== FA 24:1 ==

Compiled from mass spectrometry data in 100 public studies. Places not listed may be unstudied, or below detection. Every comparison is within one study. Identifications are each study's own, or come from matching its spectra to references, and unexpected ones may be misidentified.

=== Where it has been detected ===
blood serum (Homo sapiens) [8 studies]
blood plasma (Homo sapiens) [8 studies]
blood serum (Mus musculus) [6 studies]
blood serum (Rattus norvegicus) [4 studies]
heart (Mus musculus) [3 studies]
liver (Mus musculus) [3 studies]
blood plasma (Mus musculus) [3 studies]
HCT116 cells (Homo sapiens) [2 studies]
feces (Homo sapiens) [2 studies]
intestinal contents (Larimichthys crocea) [2 studies]
milk (Sus scrofa) [2 studies]
skin (Ahaetulla prasina) [1 study]
larva (Anisakis simplex) [1 study]
milk (Bos grunniens) [1 study]
blood serum (Bos taurus) [1 study]
blood plasma (Bos taurus) [1 study]
milk (Bos taurus) [1 study]
milk (Bubalus bubalis) [1 study]
milk (Camelus bactrianus) [1 study]
milk (Capra hircus) [1 study]
blood serum (Capra hircus) [1 study]
hindgut (Cyprinus carpio) [1 study]
hindgut (Cyprinus carpio with Aeromonas hydrophila) [1 study]
brain (Eleutheronema tetradactylum) [1 study]
intestine (Eleutheronema tetradactylum) [1 study]
liver (Eleutheronema tetradactylum) [1 study]
milk (Equus asinus) [1 study]
milk (Equus caballus) [1 study]
cecal contents (Gallus gallus) [1 study]
blood (Homo sapiens) [1 study]
nasal lavage fluid (Homo sapiens) [1 study]
bronchoalveolar lavage fluid (Homo sapiens with Mycoplasma pneumoniae) [1 study]
MDA-MB-231 cells (Homo sapiens) [1 study]
Huh7 cells (Homo sapiens) [1 study]
H1792 cells (Homo sapiens) [1 study]
HK-2 cells (Homo sapiens) [1 study]
NCI-H460 cells (Homo sapiens) [1 study]
HEC-1-B cells (Homo sapiens) [1 study]
tear fluid (Homo sapiens) [1 study]
N/TERT-1 cells (Homo sapiens) [1 study]
786-O xenograft tumor (Homo sapiens with Mus musculus) [1 study]
Hep3B cells (Homo sapiens) [1 study]
uterine fluid (Homo sapiens) [1 study]
semen (Homo sapiens) [1 study]
milk (Homo sapiens) [1 study]
esophageal squamous cell carcinoma cells (Homo sapiens) [1 study]
regulatory T cells (Homo sapiens) [1 study]
corpus callosum (Homo sapiens) [1 study]
PANC-1 cells (Homo sapiens) [1 study]
SW1990 cells (Homo sapiens) [1 study]
colon (Macaca fascicularis) [1 study]
epidermis (Mus musculus) [1 study]
colon contents (Mus musculus) [1 study]
bone marrow-derived osteoclasts (Mus musculus) [1 study]
colon (Mus musculus) [1 study]
BV-2 cells (Mus musculus) [1 study]
4T1 tumor (Mus musculus) [1 study]
skin (Mus musculus) [1 study]
tear fluid (Mus musculus) [1 study]
intestinal contents (Mus musculus) [1 study]
intestinal contents (Mus musculus with Escherichia coli) [1 study]
inner ear (Mus musculus) [1 study]
NIH-3T3 cells (Mus musculus) [1 study]
brown adipose tissue (Mus musculus) [1 study]
kidney (Mus musculus) [1 study]
cecal contents (Mus musculus) [1 study]
feces (Mus musculus) [1 study]
cerebral cortex (Mus musculus) [1 study]
milk (Ovis aries) [1 study]
hepatopancreas (Penaeus vannamei) [1 study]
blood plasma (Rattus norvegicus) [1 study]
liver (Rattus norvegicus) [1 study]
intestine (Seriola dumerili) [1 study]
blood serum (Sus scrofa) [1 study]
oocytes (Sus scrofa) [1 study]
abdominal subcutaneous adipose tissue (Sus scrofa) [1 study]
perivascular adipose tissue (Sus scrofa) [1 study]
bone marrow adipose tissue (Sus scrofa) [1 study]
mesenteric adipose tissue (Sus scrofa) [1 study]
epicardial adipose tissue (Sus scrofa) [1 study]
omental adipose tissue (Sus scrofa) [1 study]
subcutaneous adipose tissue (Sus scrofa) [1 study]
intermuscular adipose tissue (Sus scrofa) [1 study]
mammary adipose tissue (Sus scrofa) [1 study]
pericardial adipose tissue (Sus scrofa) [1 study]
perirenal adipose tissue (Sus scrofa) [1 study]
retroperitoneal adipose tissue (Sus scrofa) [1 study]
spleen-associated adipose tissue (Sus scrofa) [1 study]
placenta (Sus scrofa) [1 study]
liver (Sus scrofa) [1 study]

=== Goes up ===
Zeb1 off vs Zeb1 on — culture medium conditioned by mouse 3T3-derived cancer-associated adipocytes after co-culture with EO771 breast cancer cells — 3.9-fold (n=3)
Fatp4 knockout vs heterozygous control — fatty acid fraction of free lipids from epidermis of newborn mice — 3.7-fold (n=4)
Henoch-Schonlein purpura nephritis vs healthy — nasal lavage fluid of children — 1.8-fold (n=20)

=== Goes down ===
FATP1 inhibitor vs no inhibitor, both with Zeb1 off — culture medium conditioned by mouse 3T3-derived cancer-associated adipocytes after co-culture with EO771 breast cancer cells — 4.3-fold (n=3)
high-fat diet (NAFLD) vs standard chow, 12 weeks — blood serum of male C57BL/6 mice — 2.6-fold (n=9)
A769662 (8 h) vs DMSO — SV40 large T-immortalized mouse embryonic fibroblasts — 1.5-fold (n=3)
A769662 plus erastin vs erastin alone (8 h) — SV40 large T-immortalized mouse embryonic fibroblasts — 1.9-fold (n=3)
Fatp4 knockout with Fatp1 transgene vs Fatp4 knockout — fatty acid fraction of free lipids from epidermis of newborn mice — 3.4-fold (n=5)
two-hit HFpEF (high-fat diet + L-NAME) vs control — heart tissue of mice — 2.7-fold (n=3)
dry eye disease vs healthy — human tear fluid collected on Schirmer strips — 2.1-fold (n=3)